Metabolites detected in the liver of farmed triploid rainbow trout (Oncorhynchus mykiss), negative-ion LC-MS

Livers were taken from farmed triploid rainbow trout of three body-weight classes (about 0.8, 1.5 and 2.5 kg), all from one full-sibling family. The fish were sampled in August at peak summer water temperature (20.5 °C), which is warm for this cold-water species. They had been fasted for a day and anaesthetised before dissection. Metabolites were extracted with aqueous methanol and identified by untargeted reverse-phase LC-MS/MS in negative-ion mode, with names matched against spectral libraries.

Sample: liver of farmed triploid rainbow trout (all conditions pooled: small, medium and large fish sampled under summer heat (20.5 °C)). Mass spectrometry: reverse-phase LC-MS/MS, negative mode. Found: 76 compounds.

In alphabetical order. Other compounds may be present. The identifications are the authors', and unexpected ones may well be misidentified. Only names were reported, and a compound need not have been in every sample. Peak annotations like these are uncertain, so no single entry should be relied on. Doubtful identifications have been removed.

  13-HODE
  2'-Deoxyinosine
  2-Aminoadipic acid
  2-Hydroxyglutaric acid
  2-Oxoglutaric acid
  3-Hydroxy-3-methylglutaric acid
  3-Hydroxybutyric acid
  4-Pyridoxic acid
  9-HODE
  ADP
  ADP-ribose
  Adrenic acid
  AMP
  Anserine
  Arachidonic acid
  Arginine
  Ascorbic acid
  Asp-Phe
  Aspartic acid
  CDP-choline
  Cholic acid
  Citric acid
  CMP
  CMP-N-acetylneuraminic acid
  Cortisol
  Cystine
  dCMP
  Deoxycytidine
  Deoxyguanosine
  Deoxyuridine
  Dihomo-gamma-linolenic acid
  Docosahexaenoic acid
  Docosapentaenoic acid
  dTMP
  EPA
  FAD
  FMN
  gamma-Glu-Cys
  gamma-Glu-Leu
  Glu-Gln
  Glucose
  Glucose 1-phosphate
  Glutathione disulfide
  Gly-Leu
  Glycerol 3-phosphate
  GMP
  Guanosine
  IMP
  Kynurenine
  Lysine
  Malic acid
  Myristic acid
  N-Acetylaspartic acid
  N-Acetylglutamic acid
  N-Acetylneuraminic acid
  NAD+
  NADH
  Orotic acid
  Palmitic acid
  Pantothenic acid
  Phe-Phe
  Phenylalanine
  Phosphoenolpyruvic acid
  Phosphoserine
  Pyridoxal 5'-phosphate
  Ribose
  Stearic acid
  Succinic acid
  Taurochenodeoxycholic acid
  UDP-galactose
  UDP-glucuronic acid
  UDP-N-acetylglucosamine
  UMP
  Uric acid
  Uridine
  Xanthosine

The list spans central energy metabolism (citrate, 2-oxoglutarate, succinate, malate, phosphoenolpyruvate), many nucleotides and nucleosides, and redox cofactors such as NAD+, NADH, FAD and FMN. Long-chain polyunsaturated fatty acids typical of fish, including EPA, docosahexaenoic, docosapentaenoic and arachidonic acids, appear alongside the oxidised linoleate products 9-HODE and 13-HODE. Bile acids, including taurochenodeoxycholic acid, and the stress steroid cortisol were also detected.